**PC 33:3**

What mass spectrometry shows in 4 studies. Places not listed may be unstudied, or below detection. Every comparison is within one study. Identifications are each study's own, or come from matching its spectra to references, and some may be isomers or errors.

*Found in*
blood plasma (Homo sapiens) [2 studies]
wing (Bombyx mori) [1 study]
young adult (Caenorhabditis elegans) [1 study]